**Neutral lipids and sphingolipids of mouse EO771 breast cancer cells (vehicle-treated), positive-mode targeted lipidomics (rows 1–154 of 463)**

EO771 is a mammary adenocarcinoma line from C57BL/6 mice. These cells received only the DMSO vehicle for 2 days and were then profiled by targeted reversed-phase LC-MS in positive ion mode. The panel covers cholesteryl esters, mono-, di- and triacylglycerols, ceramides, hexosylceramides and sphingomyelins.

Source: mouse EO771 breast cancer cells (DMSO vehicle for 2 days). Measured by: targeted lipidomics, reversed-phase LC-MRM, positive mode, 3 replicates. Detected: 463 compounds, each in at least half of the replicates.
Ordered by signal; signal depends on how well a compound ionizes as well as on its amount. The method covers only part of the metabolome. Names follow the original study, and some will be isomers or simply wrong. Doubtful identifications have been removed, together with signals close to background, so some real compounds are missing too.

CE 22:6; CE 20:4; CE 18:1; CE 18:2; Cer 18:1;O2/24:0; CE 20:5; SM 18:1;O2/16:0; SM 18:1;O2/24:0; HexCer 18:1;O2/24:0; DG 16:0_16:0; DG 16:0_18:1; DG 16:0_18:0; SM 18:1;O2/22:0; Cer 18:1;O2/22:0; SM 18:1;O2/24:1; DG 18:1_18:1; CE 20:3; CE 16:1; HexCer 18:1;O2/16:0; Cer 18:1;O2/24:1; HexCer 18:1;O2/22:0; SM 18:1;O2/14:0; CE 18:3; TG 18:0_34:0.
TG 16:0_34:0; CE 16:0; TG 16:0_34:1; DG 18:0_18:1; CE 22:5; TG 18:0_32:0; TG 16:0_32:0; TG 18:1_34:1; Cer 18:1;O2/16:0; TG 18:0_34:1; TG 18:0_36:1; TG 16:0_36:0; TG 18:1_32:0; TG 16:0_36:1; CE 18:0; SM 18:1;O2/18:0; TG 18:1_34:0; TG 18:0_36:0; TG 18:1_36:1; HexCer 18:1;O2/24:1; TG 16:0_36:2; CE 20:1; TG 18:1_36:2; Cer 18:0;O2/24:0.
TG 18:0_32:1; TG 18:1_36:0; TG 16:0_32:1; TG 18:0_36:2; CE 20:2; TG 16:0_30:0; TG 18:1_32:1; SM 18:1;O2/20:0; DG 16:0_16:1; SM 18:1;O2/22:1; TG 18:0_30:0; Hex2Cer 18:1;O2/16:0; DG 16:1_18:1; Cer 18:0;O2/22:0; DG 14:0_18:1; DG 16:1_18:0; TG 14:0_34:0; CE 24:0; TG 18:1_30:0; TG 14:0_34:1; TG 14:0_32:0; TG 16:0_38:1; TG 14:0_36:1; TG 16:0_38:0.
TG 20:0_34:1; TG 16:0_34:2; TG 20:0_32:0; CE 22:4; TG 16:1_34:1; TG 16:1_34:0; TG 18:1_34:2; TG 18:1_38:0; SM 18:1;O2/18:1; TG 18:0_34:2; DG 18:1_18:2; SM 18:1;O2/26:0; TG 20:1_34:1; DG 16:0_18:2; TG 16:1_32:0; TG 14:0_32:1; TG 20:1_36:1; CE 20:0; CE 24:1; TG 14:0_36:2; TG 20:1_34:0; TG 14:0_30:0; TG 18:0_38:2; TG 14:0_36:0.
TG 16:1_32:1; TG 16:1_36:1; Cer 18:1;O2/18:0; Cer 18:0;O2/16:0; HexCer 18:1;O2/20:0; TG 18:1_38:2; DG 18:0_18:2; CE 22:1; TG 16:0_38:2; Cer 18:1;O2/20:0; HexCer 18:1;O2/26:0; TG 20:1_32:0; TG 16:0_28:0; TG 20:0_36:2; TG 16:1_36:2; TG 16:0_30:1; TG 16:1_30:0; DG 18:0_22:6; TG 16:0_35:1; TG 16:0_33:1; TG 16:0_40:1; HexCer 18:1;O2/18:0; Cer 18:0;O2/24:1; DG 16:0_20:4.
DG 18:1_20:4; DG 14:0_14:0; TG 16:0_33:0; Cer 18:1;O2/26:1; CE 22:0; TG 18:1_35:1; TG 20:1_36:2; TG 18:1_40:1; TG 18:0_35:1; TG 18:1_28:0; TG 18:1_30:1; TG 18:1_33:1; DG 18:1_20:2; TG 16:1_36:0; TG 16:0_31:0; TG 18:0_33:0; TG 16:0_32:2; TG 20:1_32:1; TG 16:1_32:2; TG 16:1_34:2; TG 20:0_32:1; TG 18:0_28:0; TG 18:1_36:3; DG 16:0_22:5.
TG 16:0_36:3; TG 20:1_30:0; CE 22:2; TG 14:0_34:2; Cer 18:1;O2/14:0; DG 16:0_20:3; DG 16:1_16:1; TG 18:0_33:1; TG 18:1_33:0; TG 18:0_36:3.

Cholesteryl esters with polyunsaturated chains give the strongest signals (CE 22:6, CE 20:4), and ceramides, sphingomyelins and hexosylceramides with very long 22:0 and 24:0 chains are also prominent. Each triacylglycerol is named by one acyl chain plus the summed composition of the other two, so one molecule can appear under several names. Response differs between classes, so signals are not comparable across classes.